# CDP-choline

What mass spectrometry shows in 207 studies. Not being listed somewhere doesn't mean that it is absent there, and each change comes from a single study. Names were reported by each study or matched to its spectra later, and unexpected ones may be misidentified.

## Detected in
• liver (Mus musculus); 23 studies
• blood (Homo sapiens); 7 studies
• heart (Mus musculus); 5 studies
• brain (Mus musculus); 4 studies
• cultured cells (Schizosaccharomyces pombe); 4 studies
• head (Drosophila melanogaster); 3 studies
• blood plasma (Homo sapiens); 3 studies
• red blood cells (Homo sapiens); 3 studies
• gastrocnemius muscle (Mus musculus); 3 studies
• liver (Eleutheronema tetradactylum); 2 studies
• HEK293T cells (Homo sapiens); 2 studies
• MDA-MB-231 cells (Homo sapiens); 2 studies
• cultured cells (Komagataella phaffii); 2 studies
• bone marrow-derived dendritic cells (Mus musculus); 2 studies
• tumor-associated macrophages (Mus musculus); 2 studies
• colon (Mus musculus); 2 studies
• cerebral cortex (Mus musculus); 2 studies
• quadriceps muscle (Mus musculus); 2 studies
• bone marrow-derived macrophages (Mus musculus); 2 studies
• liver (Oncorhynchus mykiss); 2 studies
• longissimus dorsi muscle (Ovis aries); 2 studies
• liver (Rattus norvegicus); 2 studies
• bloodstream form (Trypanosoma brucei); 2 studies
• salivary gland (Aedes aegypti); 1 study
• embryo (Anopheles gambiae); 1 study
• liver (Aquarana catesbeiana); 1 study
• mycelium (Aspergillus fumigatus); 1 study
• fruiting body (Auricularia heimuer); 1 study
• leaf (Avena sativa); 1 study
• brain (Bombus terrestris); 1 study
• whole organism (Bombyx mori); 1 study
• whole larva (Bombyx mori); 1 study
• milk (Bos grunniens); 1 study
• jejunum (Bos grunniens); 1 study
• jejunum (Bos grunniens with Escherichia coli); 1 study
• jejunum (Bos grunniens with Escherichia coli with Pediococcus pentosaceus); 1 study
• liver (Bos taurus); 1 study
• rumen epithelium (Bos taurus); 1 study
• milk (Bos taurus); 1 study
• milk (Bubalus bubalis); 1 study
• copepodite (Calanus helgolandicus with Calanus finmarchicus); 1 study
• cultured cells (Candida albicans); 1 study
• milk (Capra hircus); 1 study
• ovary (Capra hircus); 1 study
• uterus (Capra hircus); 1 study
• cultured cells (Chlorella); 1 study
• sperm (Crassostrea gigas); 1 study
• oocytes (Crassostrea gigas); 1 study
• CHO cells (Cricetulus griseus); 1 study
• intestinal contents (Cyprinus carpio); 1 study
• mycelium (Cytospora chrysosperma); 1 study
• larva (Danio rerio); 1 study
• whole body (Drosophila melanogaster); 1 study
• muscle (Drosophila melanogaster); 1 study
• brain (Eleutheronema tetradactylum); 1 study
• intestine (Eleutheronema tetradactylum); 1 study
• epidermis (Epinephelus fuscoguttatus x Epinephelus lanceolatus); 1 study
• milk (Equus asinus); 1 study
• lung (Gallus gallus); 1 study
• lung (Gallus gallus with Avian orthoavulavirus 1); 1 study
• liver (Gallus gallus); 1 study
• subcutaneous adipose tissue (Gallus gallus domesticus); 1 study
• SiHa cells (Homo sapiens); 1 study
• HEK293 cells (Homo sapiens); 1 study
• liver (Homo sapiens); 1 study
• HL-60 cells (Homo sapiens); 1 study
• HAP1 cells (Homo sapiens); 1 study
• colorectal tumor (Homo sapiens); 1 study
• NCI-H28 cells (Homo sapiens); 1 study
• vaginal secretion (Homo sapiens); 1 study
• vagina (Homo sapiens); 1 study
• brain organoids (Homo sapiens); 1 study
• Huh7 cells (Homo sapiens); 1 study
• H1792 cells (Homo sapiens); 1 study
• U2OS cells (Homo sapiens); 1 study
• A549 cells (Homo sapiens); 1 study
• HepG2 cells (Homo sapiens); 1 study
• stomach (Homo sapiens); 1 study
• diabetic foot ulcer (Homo sapiens with Staphylococcus aureus); 1 study
• AGS cells (Homo sapiens); 1 study
• colon (Homo sapiens); 1 study
• left atrial appendage (Homo sapiens); 1 study
• monocytes (Homo sapiens); 1 study
• CD14+ monocytes (Homo sapiens); 1 study
• skin fibroblasts (Homo sapiens); 1 study
• glioma cells (Homo sapiens); 1 study
• pluripotent stem cells (Homo sapiens); 1 study
• definitive endoderm (Homo sapiens); 1 study
• A2780/DDP cells (Homo sapiens); 1 study
• Ramos cells (Homo sapiens); 1 study
• saliva (Homo sapiens); 1 study
• B cells (Homo sapiens); 1 study
• PC-3M cells (Homo sapiens); 1 study
• skin (Homo sapiens); 1 study
• patient-derived xenograft tumor (Homo sapiens with Mus musculus); 1 study
• breast tumor (Homo sapiens); 1 study
• leukocytes (Homo sapiens); 1 study
• uterine fluid (Homo sapiens); 1 study
• SCC13 cells (Homo sapiens); 1 study
• MCF-7 cells (Homo sapiens); 1 study
• NCI-H295R cells (Homo sapiens); 1 study
• activated T cells (Homo sapiens); 1 study
• glioblastoma xenograft (Homo sapiens with Mus musculus); 1 study
• H9 embryonic stem cells (Homo sapiens); 1 study
• regulatory T cells (Homo sapiens); 1 study
• ascending aorta (Homo sapiens); 1 study
• colorectum (Homo sapiens); 1 study
• THP-1 cells (Homo sapiens); 1 study
• pancreas (Homo sapiens); 1 study
• Panc 10.05 cells (Homo sapiens); 1 study
• ISE6 cells (Ixodes scapularis); 1 study
• ISE6 cells (Ixodes scapularis with Anaplasma phagocytophilum); 1 study
• ISE6 cells (Ixodes scapularis with Borrelia burgdorferi); 1 study
• ISE6 cells (Ixodes scapularis with Rickettsia buchneri); 1 study
• colon (Macaca fascicularis); 1 study
• glioblastoma (Mus musculus); 1 study
• RAW264.7 cells (Mus musculus); 1 study
• hippocampus (Mus musculus); 1 study
• feces (Mus musculus); 1 study
• skin (Mus musculus); 1 study
• blood (Mus musculus); 1 study
• dorsal skin (Mus musculus); 1 study
• B16 cells (Mus musculus); 1 study
• C2C12 cells (Mus musculus); 1 study
• femur (Mus musculus); 1 study
• heart left ventricle (Mus musculus); 1 study
• hepatocellular carcinoma (Mus musculus); 1 study
• jejunum (Mus musculus); 1 study
• medial prefrontal cortex (Mus musculus); 1 study
• 4T1 tumor (Mus musculus); 1 study
• MSIE cells (Mus musculus); 1 study
• MC3T3-E1 cells (Mus musculus); 1 study
• blood serum (Mus musculus); 1 study
• left ventricle (Mus musculus); 1 study
• liver tumor (Mus musculus); 1 study
• lung (Mus musculus); 1 study
• stomach (Mus musculus); 1 study
• NIH-3T3 cells (Mus musculus); 1 study
• heart ventricle (Mus musculus); 1 study
• lens (Mus musculus); 1 study
• lens fiber cells (Mus musculus); 1 study
• skeletal muscle (Mus musculus); 1 study
• visceral white adipose tissue (Mus musculus); 1 study
• embryonic stem cells (Mus musculus); 1 study
• prostate (Mus musculus); 1 study
• placenta (Mus musculus); 1 study
• fetal serum (Mus musculus); 1 study
• entorhinal cortex (Mus musculus); 1 study
• primary visual cortex (Mus musculus); 1 study
• embryonic fibroblasts (Mus musculus); 1 study
• renal cortex (Mus musculus); 1 study
• renal medulla (Mus musculus); 1 study
• macrophages (Mus musculus); 1 study
• striatum (Mus musculus); 1 study
• bone marrow stromal cells (Mus musculus); 1 study
• bone marrow monocytes (Mus musculus); 1 study
• longissimus dorsi muscle (Oryctolagus cuniculus); 1 study
• abdominal aorta (Oryctolagus cuniculus); 1 study
• milk (Ovis aries); 1 study
• rhizome (Paris fargesii); 1 study
• rhizome (Paris forrestii); 1 study
• rhizome (Paris polyphylla); 1 study
• rhizome (Paris polyphylla var. yunnanensis); 1 study
• gill (Penaeus vannamei); 1 study
• mycelium (Penicillium italicum); 1 study
• colon (Rattus norvegicus); 1 study
• kidney (Rattus norvegicus); 1 study
• INS-1 cells (Rattus norvegicus); 1 study
• CTX TNA2 cells (Rattus norvegicus); 1 study
• NRK-49F cells (Rattus norvegicus); 1 study
• cultured cells (Saccharomyces cerevisiae); 1 study
• gill (Scapharca subcrenata); 1 study
• intestine (Seriola dumerili); 1 study
• midgut (Sesamia inferens); 1 study
• liver (Silurus meridionalis); 1 study
• leaf (Solanum habrochaites); 1 study
• glandular trichome (Solanum habrochaites); 1 study
• leaf (Solanum lycopersicum); 1 study
• glandular trichome (Solanum lycopersicum); 1 study
• cultured cells (Streptococcus pneumoniae); 1 study
• immature Sertoli cells (Sus scrofa); 1 study
• Sertoli cells (Sus scrofa); 1 study
• heart (Sus scrofa); 1 study
• milk (Sus scrofa); 1 study
• pupa (Telenomus remus); 1 study
• larva (Thitarodes xiaojinensis with Ophiocordyceps sinensis); 1 study
• fruiting body (Tremella fuciformis); 1 study
• cultured cells (Trichosporon asahii); 1 study
• leaf (Triticum aestivum); 1 study
• epimastigotes (Trypanosoma cruzi); 1 study
• seed (Vicia faba); 1 study
• supragingival dental plaque (microbial community with Homo sapiens); 1 study
• hindgut (microbial community with Bombus terrestris); 1 study

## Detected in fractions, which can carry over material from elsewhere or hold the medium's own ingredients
• red blood cells, erythrocytes (Homo sapiens); 1 study
• cultured cells, culture medium (Lacticaseibacillus rhamnosus); 1 study

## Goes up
• DFMO vs untreated — mouse B16 melanoma cells — 1.5× (n=7)
• tumour vs adjacent normal tissue, patients over 65 — breast tissue from women with hormone receptor-positive invasive breast cancer — 44× (n=9)
• 0% glucose (fasting) vs 2% glucose — Schizosaccharomyces pombe 972 h- cells grown in EMM2 minimal medium — 110× (n=3)
• 0.02% glucose (starvation) vs 2% glucose — Schizosaccharomyces pombe 972 h- cells grown in EMM2 minimal medium — 9.9× (n=3)
• 0.03% glucose vs 2% glucose — Schizosaccharomyces pombe 972 h- cells grown in EMM2 minimal medium — 2.2× (n=3)
• zinc stress vs untreated — Streptococcus pneumoniae D39 cells grown in chemically defined medium — 1.6× (n=6)
• definitive endoderm vs pluripotent stem cells, wild type — definitive endoderm cells differentiated from human pluripotent stem cells vs human pluripotent stem cells — 2.6× (n=8)
• maternal AgTL2 knockdown vs dsGFP control, embryos at 36-38 h after laying — embryos laid by blood-fed Anopheles gambiae females — 3.3× (n=3)
• 22-24 h vs 4-6 h after laying, dsGFP control embryos — embryos laid by blood-fed Anopheles gambiae females — 4.5× (n=3)
• 36-38 h vs 4-6 h after laying, dsGFP control embryos — embryos laid by blood-fed Anopheles gambiae females — 3.8× (n=3)
• antimycin A (2 h) vs DMSO vehicle — human Hep-G2 hepatoblastoma cells — 11× (n=4)
• 30% cellulose fiber diet vs regular diet — liver of young male C57BL/6J mice — 1.6× (n=5)
• Malus hupehensis leaf extract (1.68 g/kg, 10 days) vs saline, both with carbon tetrachloride-induced liver injury — liver of male C57BL/6J mice — 2.5× (n=7)
• cigarette smoke vs filtered air, 6 months — lung of female ApoE-/- mice — 1.8× (n=9)
• KMT9α siRNA knockdown vs control siRNA (72 h) — human PC-3M prostate cancer cells — 1.9× (n=6)
• Hi-MYC vs wild type, both on control diet — dorsolateral prostate lobes of 24-week-old FVB mice — 1.5× (n=6)
• Hi-MYC vs wild type, both on high-fat diet — dorsolateral prostate lobes of 24-week-old FVB mice — 1.7× (n=6)
• clenbuterol (5 days) vs regular water, both overnight fasted — quadriceps muscle of adult male C57BL/6NTac mice — 2× (n=7)
• AOAA (250 µM, 24 h) vs untreated, both infected with H. pylori — mouse RAW 264.7 macrophage cells — 3.1× (n=6)
• 45 vs 30 days after anthesis, grain cultivar QiDou No.2 — developing seeds of Vicia faba — 61× (n=6)
• 45 vs 30 days after anthesis, vegetable cultivar TongCanXian No.7 — developing seeds of Vicia faba — 370× (n=6)
• vegetable cultivar TongCanXian No.7 vs grain cultivar QiDou No.2, both at 45 days after anthesis — developing seeds of Vicia faba — 1.9× (n=6)
• Lactobacillus crispatus transwell co-culture (48 h) vs no bacteria — human SiHa cervical cancer cells — 5.2× (n=8)
• high-fat diet vs standard diet, wild type — skeletal muscle of adult male C57BL/6J mice — 1.5× (n=5)
• acute wound edge day 7 vs unwounded skin — skin biopsies from the lower leg of older human adults — 5.5× (n=13)
• acute wound edge day 7 vs day 1 — skin biopsies from the lower leg of older human adults — 3.8× (n=13)
• chronic venous ulcer edge vs unwounded skin — skin biopsies from the lower leg of older human adults — 5× (n=9)

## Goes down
• elderly vs young adults — blood plasma from human donors — 2× (n=15)
• acoziborole-resistant vs wild type, both with acoziborole — cultured bloodstream-form Trypanosoma brucei Lister 427 cells — 1.9× (n=4)
• 200 µM resveratrol (4 h) vs untreated — myotubes differentiated in culture from mouse C2C12 myoblasts — 2.2× (n=3)
• manganese stress vs untreated — Streptococcus pneumoniae D39 cells grown in chemically defined medium — 3× (n=6)
• fluconazole-resistant vs fluconazole-sensitive strain, both untreated — Trichosporon asahii yeast cells cultured in YPD medium — 1.6× (n=6)
• Pkm2 knockout (4-hydroxytamoxifen-induced Cre-ER) vs wild type — immortalized mouse embryonic fibroblasts (Pkm2 floxed, Cre-ER) — 2.3× (n=4)
• myocardial ischemia-reperfusion (infarct border zone) vs sham — left ventricular myocardium of male C57BL/6J mice — 2.4× (n=8)
• unilateral ischemia-reperfusion vs sham surgery (day 10) — kidney of adult male C57BL/6 mice — 60× (n=4)
• carbon tetrachloride-induced acute liver injury vs olive oil control — liver of male C57BL/6J mice — 2.1× (n=7)
• mild to moderate hepatic steatosis vs healthy liver — liver of 90-week-old Rhode Island Red hens — 3.7× (n=7)
• severe hepatic steatosis vs healthy liver — liver of 90-week-old Rhode Island Red hens — 6.2× (n=7)
• smoking cessation after 3 months vs continued cigarette smoke, 6 months — lung of female ApoE-/- mice — 1.6× (n=9)
• H. pylori PMSS1 infection vs uninfected — mouse RAW 264.7 macrophage cells — 10× (n=4)

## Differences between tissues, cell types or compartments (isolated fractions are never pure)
• liver vs dorsal skin, both after ethanol alone — Mus musculus — 1.8× higher (n=3)
• red blood cells vs plasma, after 10 h fasting — Homo sapiens — 1.9× lower (n=4)
• renal medulla vs renal cortex, wild type — Mus musculus — 7.2× higher (n=11)